Human red blood cell metabolites after 34 versus 10 hours of fasting

Healthy young volunteers stopped eating and were sampled each morning, with water, tea and coffee allowed. Red blood cells were separated from venous blood by gentle centrifugation and quenched at once in cold methanol. Blood taken 34 hours into the fast is compared with blood taken at 10 hours, after an ordinary overnight fast, from the same people. Polar metabolites were measured by hydrophilic interaction LC-MS in negative ion mode.

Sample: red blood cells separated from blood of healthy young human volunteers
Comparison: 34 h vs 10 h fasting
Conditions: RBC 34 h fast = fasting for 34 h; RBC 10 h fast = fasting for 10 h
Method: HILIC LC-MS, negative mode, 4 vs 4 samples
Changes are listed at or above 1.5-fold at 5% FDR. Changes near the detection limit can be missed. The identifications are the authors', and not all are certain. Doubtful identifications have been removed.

Of 83 compounds tested, 3 were higher and none lower in “RBC 34 h fast” than in “RBC 10 h fast”.

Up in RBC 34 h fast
6-Phosphogluconic acid: 13x, 4/4 agree; 2-Oxobutanoic acid: 4.5x, 4/4 agree; 3-Methyl-2-oxobutanoic acid: 2x, 4/4 agree.

The largest rise is in 6-phosphogluconate, an intermediate of the oxidative pentose phosphate pathway that makes NADPH. The keto acids 2-oxobutanoate and 3-methyl-2-oxobutanoate (the keto acid of valine) also increase, in line with greater amino acid breakdown during fasting. Because the cells were separated by gentle centrifugation, some of these small acids may come from residual plasma rather than from the cells themselves.